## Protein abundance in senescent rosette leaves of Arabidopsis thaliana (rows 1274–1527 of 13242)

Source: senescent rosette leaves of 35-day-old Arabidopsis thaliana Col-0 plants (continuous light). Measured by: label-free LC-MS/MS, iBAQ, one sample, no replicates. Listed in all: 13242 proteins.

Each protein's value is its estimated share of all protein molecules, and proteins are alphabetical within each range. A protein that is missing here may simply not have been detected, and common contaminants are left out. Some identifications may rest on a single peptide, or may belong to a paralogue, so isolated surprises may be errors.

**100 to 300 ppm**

| symbol | name |
| --- | --- |
| A3G2XYLT | Anthocyanidin 3-O-glucoside 2'''-O-xylosyltransferase |
| AAC3 | ADP,ATP carrier protein 3, mitochondrial |
| AAE15 | Long-chain-fatty-acid--[acyl-carrier-protein] ligase AEE15, chloroplastic |
| ABC1K1 | Protein ACTIVITY OF BC1 COMPLEX KINASE 1, chloroplastic |
| ABCE2 | ABC transporter E family member 2 |
| ACA10 | Calcium-transporting ATPase 10, plasma membrane-type |
| ACCT2 | Acetyl-CoA acetyltransferase 2 |
| ACT | Agmatine coumaroyltransferase |
| ADK2 | Adenosine kinase 2 |
| AGP31 | Non-classical arabinogalactan protein 31 |
| AHA3 | ATPase 3, plasma membrane-type |
| AIG2A | Protein AIG2 A |
| AIP1-2 | Actin-interacting protein 1-2 |
| AIR3 | Subtilisin-like protease SBT5.3 |
| AKR4C8 | Aldo-keto reductase family 4 member C8 |
| ALDH3F1 | Aldehyde dehydrogenase family 3 member F1 |
| ALDH3H1 | Aldehyde dehydrogenase family 3 member H1 |
| AMI1 | Amidase 1 |
| AMY3 | Alpha-amylase 3, chloroplastic |
| APT3 | Adenine phosphoribosyltransferase 3 |
| APX3 | L-ascorbate peroxidase 3 |
| ASB2 | Anthranilate synthase beta subunit 2, chloroplastic |
| ASD1 | Alpha-L-arabinofuranosidase 1 |
| At1g02475 | Polyketide cyclase/dehydrase and lipid transport superfamily protein |
| At1g06650 | 1-aminocyclopropane-1-carboxylate oxidase homolog 3 |
| At1g07750 | AT1G07750 protein |
| At1g08160 | Uncharacterized protein At1g08160 |
| At1g09310 | T31J12.3 protein |
| At1g10590 | At1g10590/F20B24_1 |
| At1g13830 | Carbohydrate-binding X8 domain superfamily protein |
| At1g15125 | S-adenosyl-L-methionine-dependent methyltransferases superfamily protein |
| At1g18070 | T10F20.8 protein |
| At1g18270 | Ketose-bisphosphate aldolase class-II family protein |
| At1g21065 | Uncharacterized protein At1g21065 |
| At1g24050 | At1g24050/T23E23_11 |
| At1g27020 | 2-oxoadipate dioxygenase/decarboxylase |
| At1g52360 | Coatomer subunit beta'-2 |
| At1g54020 | GDSL esterase/lipase At1g54020 |
| At1g60730 | Probable aldo-keto reductase 5 |
| At1g62020 | Coatomer subunit alpha-1 |
| At1g65270 | ER membrane protein complex subunit 10 |
| At1g73230 | Nascent polypeptide-associated complex subunit beta |
| At1g74010 | strictosidine synthase |
| At1g76140 | Prolyl endopeptidase |
| At1g77710 | Ubiquitin-fold modifier 1 |
| At2g03510 | Expressed protein |
| At2g17695 | UPF0548 protein At2g17695 |
| At2g20760 | Clathrin light chain 1 |
| At2g27730 | Uncharacterized protein At2g27730, mitochondrial |
| At2g33590 | CRL1 |
| At2g35040 | MGS-like domain-containing protein |
| At2g35410 | Putative chloroplast RNA binding protein |
| At2g42690 | Phospholipase A1-IIdelta |
| At2g46540 | At2g46540/F11C10.23 |
| At3g07010 | Probable pectate lyase 8 |
| At3g08740 | Elongation factor P (EF-P) family protein |
| At3g11710 | Lysine--tRNA ligase, cytoplasmic |
| At3g14920 | Peptide N-acetyl-beta-D-glucosaminyl asparaginase amidase A N-terminal domain-containing protein |
| At3g15020 | Malate dehydrogenase 2, mitochondrial |
| At3g56060 | Glucose-methanol-choline oxidoreductase N-terminal domain-containing protein |
| AT3G59870 |  |
| At3g60340 | Palmitoyl-protein thioesterase 1 |
| AT3G61540 |  |
| At3g62820 | Pectinesterase inhibitor domain-containing protein |
| At4g02340 | soluble epoxide hydrolase |
| At4g10480 | Nascent polypeptide-associated complex subunit alpha-like protein 4 |
| AT4G10750 |  |
| At4g18440 | Adenylosuccinate lyase |
| At4g18810 | NAD(P)-binding Rossmann-fold superfamily protein |
| At4g21105 | Cytochrome-c oxidase/ electron carrier |
| At4g28706 | PfkB-like carbohydrate kinase family protein |
| At4g29120 | Probable 3-hydroxyisobutyrate dehydrogenase-like 1, mitochondrial |
| At4g31340 | Uncharacterized protein At4g31340 |
| At4g36750 | Probable NAD(P)H dehydrogenase (quinone) FQR1-like 2 |
| AT4G38810 |  |
| At5g02940 | Putative ion channel POLLUX-like 1 |
| AT5G03880 |  |
| At5g08100 | Isoaspartyl peptidase/L-asparaginase 1 |
| At5g09550 | Guanosine nucleotide diphosphate dissociation inhibitor At5g09550 |
| At5g10920 | Argininosuccinate lyase, chloroplastic |
| AT5G11720 |  |
| AT5G16660 |  |
| At5g19230 | Uncharacterized GPI-anchored protein At5g19230 |
| At5g39410 | Probable mitochondrial saccharopine dehydrogenase-like oxidoreductase At5g39410 |
| AT5G54760 |  |
| At5g55450 | (thale cress) hypothetical protein |
| At5g58490 | NAD-dependent epimerase/dehydratase domain-containing protein |
| AT5G59613 |  |
| ATP4 | ATP synthase protein MI25 |
| atpI | ATP synthase subunit a, chloroplastic |
| BETAB-AD | Beta-adaptin-like protein B |
| BFRUCT4 | Acid beta-fructofuranosidase 4, vacuolar |
| BGLU26 | Beta-glucosidase 26, peroxisomal |
| BXL1 | Beta-D-xylosidase 1 |
| CAP1 | Cyclase-associated protein 1 |
| CARB | Carbamoyl phosphate synthase arginine-specific large chain, chloroplastic |
| CBSX2 | CBS domain-containing protein CBSX2, chloroplastic |
| CDSP32 | Thioredoxin-like protein CDSP32, chloroplastic |
| CHI1 | Chalcone--flavanone isomerase 1 |
| CHLM | Magnesium protoporphyrin IX methyltransferase, chloroplastic |
| CIB22 | NADH dehydrogenase [ubiquinone] 1 beta subcomplex subunit 9 |
| CIP1 | COP1-interactive protein 1 |
| CLPP2 | ATP-dependent Clp protease proteolytic subunit 2, mitochondrial |
| CLPR3 | ATP-dependent Clp protease proteolytic subunit-related protein 3, chloroplastic |
| CML13 | Probable calcium-binding protein CML13 |
| CSY3 | Citrate synthase 3, peroxisomal |
| CuAOgamma2 | Amine oxidase [copper-containing] gamma 2 |
| CYOP | Probable cytosolic oligopeptidase A |
| CYP26-2 | Peptidyl-prolyl cis-trans isomerase CYP26-2, chloroplastic |
| CYP71B6 | Cytochrome P450 71B6 |
| CYP84A1 | Cytochrome P450 84A1 |
| DAPF | Diaminopimelate epimerase, chloroplastic |
| DHNAT1 | 1,4-dihydroxy-2-naphthoyl-CoA thioesterase 1 |
| DOX1 | Alpha-dioxygenase 1 |
| DRMH1 | Dormancy-associated protein homolog 1 |
| DRP1E | Phragmoplastin DRP1E |
| DRP2B | Dynamin-2B |
| DSK2B | Ubiquitin domain-containing protein DSK2b |
| EBM | Mannosylglycoprotein endo-beta-mannosidase |
| ECH2 | Enoyl-CoA hydratase 2, peroxisomal |
| EGC2 | EG45-like domain containing protein 2 |
| emb2734 |  |
| ENODL17 | Early nodulin-like protein 17 |
| ENODL9 | Early nodulin-like protein 9 |
| ETFB | Electron transfer flavoprotein subunit beta, mitochondrial |
| EXPA4 | Expansin-A4 |
| F3H | Naringenin,2-oxoglutarate 3-dioxygenase |
| FAD-OXR | Berberine bridge enzyme-like 22 |
| FD3 | Ferredoxin-3, chloroplastic |
| FKBP62 | Peptidyl-prolyl cis-trans isomerase FKBP62 |
| GRF3 | 14-3-3-like protein GF14 psi |
| HEME2 | Uroporphyrinogen decarboxylase 2, chloroplastic |
| HGO | Homogentisate 1,2-dioxygenase |
| HISN1B | ATP phosphoribosyltransferase 2, chloroplastic |
| HISN4 | Imidazole glycerol phosphate synthase hisHF, chloroplastic |
| HOP2 | Hsp70-Hsp90 organizing protein 2 |
| HPCA1 | Leucine-rich repeat receptor protein kinase HPCA1 |
| HSP70-17 | Heat shock 70 kDa protein 17 |
| IDH2 | Isocitrate dehydrogenase [NAD] regulatory subunit 2, mitochondrial |
| IGMT4 | Indole glucosinolate O-methyltransferase 4 |
| IPS1 | Inositol-3-phosphate synthase isozyme 1 |
| ISA3 | Isoamylase 3, chloroplastic |
| ISPD | 2-C-methyl-D-erythritol 4-phosphate cytidylyltransferase, chloroplastic |
| ISPG | 4-hydroxy-3-methylbut-2-en-1-yl diphosphate synthase (ferredoxin), chloroplastic |
| ISS1 | Aromatic aminotransferase ISS1 |
| JAL33 | Jacalin-related lectin 33 |
| JAL34 | Jacalin-related lectin 34 |
| KDSB | 3-deoxy-manno-octulosonate cytidylyltransferase, mitochondrial |
| LPD2 | Dihydrolipoyl dehydrogenase 2, chloroplastic |
| LSF1 | Phosphoglucan phosphatase LSF1, chloroplastic |
| LYSA2 | Diaminopimelate decarboxylase 2, chloroplastic |
| MAP2B | Methionine aminopeptidase 2B |
| MDAR3 | Monodehydroascorbate reductase 3 |
| MIC60 | MICOS complex subunit MIC60, mitochondrial |
| MMT1 | Methionine S-methyltransferase |
| MPC3 | Mitochondrial pyruvate carrier 3 |
| MPH1 | Protein MAINTENANCE OF PSII UNDER HIGH LIGHT 1 |
| MS2 | 5-methyltetrahydropteroyltriglutamate--homocysteine methyltransferase 2 |
| MT-CYB | Cytochrome b |
| MUR1 | GDP-mannose 4,6 dehydratase 2 |
| NAGK | Acetylglutamate kinase, chloroplastic |
| NAI2 | TSA1-like protein |
| NBP35 | Cytosolic Fe-S cluster assembly factor NBP35 |
| NCER2 | Neutral ceramidase 2 |
| ndhH | NAD(P)H-quinone oxidoreductase subunit H, chloroplastic |
| NHL1 | NDR1/HIN1-like protein 1 |
| NIT4 | Bifunctional nitrilase/nitrile hydratase NIT4 |
| NLP2 | Deaminated glutathione amidase, chloroplastic/cytosolic |
| NPF8.3 | Protein NRT1/ PTR FAMILY 8.3 |
| NRP1 | NAP1-related protein 1 |
| NSP2 | Thiohydroximate-O-sulfate sulfur/sulfate-lyase (nitrile-forming) NSP2 |
| ORP3C | Oxysterol-binding protein-related protein 3C |
| OST1A | Dolichyl-diphosphooligosaccharide--protein glycosyltransferase subunit 1A |
| P4H4 | Probable prolyl 4-hydroxylase 4 |
| P4H5 | Prolyl 4-hydroxylase 5 |
| PBD1 | Proteasome subunit beta type-2-A |
| PCNA | Proliferating cellular nuclear antigen 1 |
| PDF2.2 | Defensin-like protein 2 |
| PDIL2-3 | Protein disulfide-isomerase 2-3 |
| PER52 | Peroxidase 52 |
| PGD1 | 6-phosphogluconate dehydrogenase, decarboxylating 1, chloroplastic |
| PGIC | Glucose-6-phosphate isomerase, cytosolic |
| PGR5 | Protein PROTON GRADIENT REGULATION 5, chloroplastic |
| PGRL1A | PGR5-like protein 1A, chloroplastic |
| PGRL1B | PGR5-like protein 1B, chloroplastic |
| PHB1 | Prohibitin-1, mitochondrial |
| PIP1-5 | Probable aquaporin PIP1-5 |
| PIP2-4 | Probable aquaporin PIP2-4 |
| PIP2-6 | Probable aquaporin PIP2-6 |
| PLDGAMMA1 | Phospholipase D gamma 1 |
| PLGG1 | Plastidal glycolate/glycerate translocator 1, chloroplastic |
| PMD2 | Peroxisomal and mitochondrial division factor 2 |
| PP2AA2 | Serine/threonine-protein phosphatase 2A 65 kDa regulatory subunit A beta isoform |
| PPC3-1.2 | Probable protein phosphatase 2C 20 |
| PPOX1 | Protoporphyrinogen oxidase 1, chloroplastic |
| PPOX2 | Protoporphyrinogen oxidase 2, chloroplastic/mitochondrial |
| PRA1F3 | PRA1 family protein F3 |
| PRF5 | Profilin-5 |
| PRP19B | Pre-mRNA-processing factor 19 homolog 2 |
| PRS4 | Ribose-phosphate pyrophosphokinase 4 |
| PSB28 | Photosystem II reaction center PSB28 protein, chloroplastic |
| PSBR | Photosystem II 10 kDa polypeptide, chloroplastic |
| PTP1 | Protein-tyrosine-phosphatase PTP1 |
| PYRE-F | Uridine 5'-monophosphate synthase |
| QCR6-1 | Cytochrome b-c1 complex subunit 6-1, mitochondrial |
| RABD2B | Ras-related protein RABD2b |
| RANBP1A | Ran-binding protein 1 homolog a |
| RGP5 | Probable UDP-arabinopyranose mutase 5 |
| RHD3 | Protein ROOT HAIR DEFECTIVE 3 |
| RPL1 | Large ribosomal subunit protein uL1c |
| RPL10AA | Large ribosomal subunit protein uL1z |
| RPL12C | Large ribosomal subunit protein bL12cx |
| rpl16 | Large ribosomal subunit protein uL16c |
| RPL6 | Large ribosomal subunit protein uL6c |
| RPN10 | 26S proteasome non-ATPase regulatory subunit 4 homolog |
| RPN8A | 26S proteasome non-ATPase regulatory subunit 7 homolog A |
| RPS12A | Small ribosomal subunit protein eS12z |
| RPS17 | Small ribosomal subunit protein uS17c |
| rps3 | Small ribosomal subunit protein uS3c |
| RPS3A | Small ribosomal subunit protein uS3z |
| RPS3AA | Small ribosomal subunit protein eS1z |
| RPT2A | 26S proteasome regulatory subunit 4 homolog A |
| RPT5A | 26S proteasome regulatory subunit 6A homolog A |
| SARD4 | Protein SAR DEFICIENT 4 |
| SBE2.2 | 1,4-alpha-glucan-branching enzyme 2-2, chloroplastic/amyloplastic |
| SCPL26 | Serine carboxypeptidase-like 26 |
| SCPL29 | Serine carboxypeptidase-like 29 |
| SDF2 | Stromal cell-derived factor 2-like protein |
| SDP6 | Glycerol-3-phosphate dehydrogenase SDP6, mitochondrial |
| SDR1 | (+)-neomenthol dehydrogenase |
| SEC13A | Protein transport protein SEC13 homolog A |
| SRG1 | Protein SRG1 |
| SS1 | Starch synthase 1, chloroplastic/amyloplastic |
| STR2 | Thiosulfate/3-mercaptopyruvate sulfurtransferase 2 |
| TGD5 | Protein TRIGALACTOSYLDIACYLGLYCEROL 5, chloroplastic |
| TGG3 | Putative myrosinase 3 |
| THRRS | Threonine--tRNA ligase, mitochondrial 1 |
| TIC40 | Protein TIC 40, chloroplastic |
| TIF3B1 | Eukaryotic translation initiation factor 3 subunit B |
| TIP2-2 | Probable aquaporin TIP2-2 |
| TRX2 | Thioredoxin H2 |
| TSN1 | Ribonuclease TUDOR 1 |
| TUBB6 | Tubulin beta-6 chain |
| UBA1 | Ubiquitin-activating enzyme E1 1 |
| UBP13 | Ubiquitin C-terminal hydrolase 13 |
| UBP1C | Oligouridylate-binding protein 1C |
| UBP6 | Ubiquitin carboxyl-terminal hydrolase 6 |
| UGE1 | Bifunctional UDP-glucose 4-epimerase and UDP-xylose 4-epimerase 1 |
| UGT71B7 | UDP-glycosyltransferase 71B7 |
| UGT72B1 | UDP-glycosyltransferase 72B1 |
| UGT74F2 | UDP-glycosyltransferase 74F2 |
| UPP | Uracil phosphoribosyltransferase, chloroplastic |
| VTE1 | Tocopherol cyclase, chloroplastic |
| XK2 | Xylulose kinase 2 |